## Membrane lipids of naive mouse splenic CD8+ T cells (reversed-phase negative-mode lipidomics)

CD8+ T cells were purified from C57BL/6J mouse spleens and extracted before stimulation, with cells from several mice pooled per sample. The organic phase of a Bligh-Dyer extract was analysed by reversed-phase chromatography with negative-mode mass spectrometry.

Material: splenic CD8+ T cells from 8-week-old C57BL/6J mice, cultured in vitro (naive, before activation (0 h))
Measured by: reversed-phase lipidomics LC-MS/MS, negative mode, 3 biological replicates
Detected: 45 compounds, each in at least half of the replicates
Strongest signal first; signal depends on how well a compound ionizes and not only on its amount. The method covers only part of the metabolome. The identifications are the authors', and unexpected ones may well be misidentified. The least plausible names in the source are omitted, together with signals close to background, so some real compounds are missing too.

PE 18:0_20:4
PI 18:0_20:4
PC 16:0_20:4
HexCer 18:1;O2/16:0
PC 16:0_16:0
PE O-16:1_20:4
SM 18:1;O2/16:0
PC 18:0_20:4
PC 16:0_18:1
PC 18:1_20:4
PE O-16:1_22:6
PE 18:0_22:6
PE O-18:1_20:4
PC 16:1_18:1
HexCer 18:1;O2/22:0
PE 16:0_22:6
PE 16:0_20:4
HexCer 18:1;O2/24:1
HexCer 18:1;O2/20:0
HexCer 18:1;O2/18:0
PC 18:1_18:1
PC 18:1_18:2
HexCer 18:1;O2/24:0
PI 16:0_20:4
PC 16:0_22:6
PE 18:1_18:1
PC 16:0_18:0
PC 14:0_16:0
PE 18:0_20:3
PE 16:0_18:1
PG 16:0_18:1
PC 18:0_22:6
PC 16:0_16:1
PI 18:0_20:3
PI 40:6
PE O-16:1_18:1
LPE 18:0
PS 18:0_18:1
PE 16:0_18:0
Cholesterol sulfate
Cer 18:1;O2/24:0
LPE 16:0
PI 16:0_18:1
PI 18:0_18:1
PI 38:3

Arachidonate (20:4)-containing species of PE, PI and PC are among the strongest signals, along with ether-linked PE carrying 20:4 or 22:6. Hexosylceramides and sphingomyelin are also prominent. Different lipid classes ionize with different efficiency in negative mode, so intensities are not directly comparable across classes.